Title: Metabolites in mouse liver with alcohol-induced liver disease (HILIC LC-MS, negative ion mode)

Livers came from mice given alcohol to model alcoholic liver disease, in which ethanol leads to fatty liver, inflammation and, over time, fibrosis. Small molecules were extracted with cold methanol, acetonitrile and water, separated by hydrophilic interaction chromatography and detected by high-resolution mass spectrometry in negative ion mode. Negative mode favours acidic molecules such as fatty acids, organic acids, sulfates and bile acids.

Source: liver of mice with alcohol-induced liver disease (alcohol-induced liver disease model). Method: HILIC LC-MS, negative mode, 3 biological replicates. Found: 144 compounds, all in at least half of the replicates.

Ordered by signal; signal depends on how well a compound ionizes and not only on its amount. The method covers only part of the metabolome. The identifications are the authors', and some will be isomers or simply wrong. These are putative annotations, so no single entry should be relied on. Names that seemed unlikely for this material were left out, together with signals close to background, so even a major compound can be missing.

Oleic acid; Tauroursodeoxycholic acid; Lactic acid; Palmitic acid; Arachidonic acid; Uridine; Taurine; FA 22:6; Palmitoleic acid; Allantoin; Malic acid; PE 18:1_20:4; Isethionic acid; Uracil; PE 16:0_20:4; Cholesterol sulfate; alpha-Linolenic acid; Pyroglutamic acid; FA 20:1; FA 22:4.
PG 18:1_22:6; 2-Hydroxy-3-methylbutyric acid; Val-Ser; p-Cresol sulfate; Pantothenic acid; FA 20:2; Xanthosine; Citric acid; PE 16:0_18:2; Hydroxyphenyllactic acid; LPG 18:1; 3-Hydroxybutyric acid; Myristic acid; 13-HODE; Deoxycholic acid; Indoxyl sulfate; Glutamic acid; Gly-Leu; EPA; Ile-Ser.
Glutathione disulfide; Leu-Val; Heptadecanoic acid; Val-Glu; N-Acetylglutamic acid; LPG 16:0; N-Acetylmethionine; N-Acetylglutamine; PG 16:0_22:6; Val-Ala; Leu-Leu; Phenol sulfate; Thr-Ser; Isovalerylglycine; Met-Gly; Leu-Gln; Phe-Val; Thr-Phe; beta-Muricholic acid; Ala-Gln.
PG 18:2_18:2; Pentadecanoic acid; Thr-Leu; Val-Val; Pyrophosphate; Ser-Gln; Pro-Ile; 2-Hydroxyglutaric acid; Orotic acid; Phenylacetylglycine; His-Val; Taurolithocholic acid; 2-Oxoglutaric acid; N-Glycolylneuraminic acid; Glutaric acid; N-Acetylalanine; 3-Hydroxyisovaleric acid; Lauric acid; Threonic acid; Leu-Ala.
Hydroxyisocaproic acid; PE P-16:0_20:4; Fructose 6-phosphate; Ala-Ala; Ser-Ala; Glyceric acid; N-Acetylaspartic acid; Deoxyguanosine; Hexanoylglycine; Carnosine; Malonic acid; Phosphate; LPS 18:0; p-Cresol glucuronide; Adenine; PE P-16:0/22:6; Ser-Tyr; Nicotinamide; 3-Methyl-2-oxovaleric acid; LPE 16:1.
Val-Met; N-Acetylneuraminic acid; Glucuronic acid; N-Acetylhistidine; Dimethylglycine; 1,5-Anhydroglucitol; Met-Ser; N-Acetylglucosamine 1-phosphate; Ribose 1-phosphate; PS 18:0_20:4; IMP; Leu-Trp; Deoxyinosine; Met-Leu; Hippuric acid; Tiglylglycine; Tyr-Ala; Lys-Ile; N-Acetylglucosamine; Lys-Val.
His-Phe; 3-Ureidopropionic acid; UMP; Ala-Glu; LPE P-18:0; CMP; PS 18:0_22:6; LPE P-18:1; Tyr-Thr; UDP-N-acetylglucosamine; Tyr-Val; Pro-Glu; Glycerol 3-phosphate; Met-Glu; Thymine; gamma-Glu-Glu; Pro-Ala; Trp-Thr; CDP-ethanolamine; 2-Aminobutyric acid.
Pro-Ser; Saccharopine; 7-Ketodeoxycholic acid; Tyr-Asp.

Free long-chain fatty acids (oleic, palmitic, arachidonic and docosahexaenoic) rank near the top together with lactate and the taurine-conjugated bile acid tauroursodeoxycholic acid, a pattern that fits a fatty, alcohol-exposed liver and the mouse habit of conjugating bile acids with taurine. Gut-microbial co-metabolites such as p-cresol sulfate, indoxyl sulfate and phenylacetylglycine also appear, as expected in an organ that receives portal blood. Signal in electrospray depends strongly on how well each compound ionizes, so the order reflects detector response rather than relative amounts.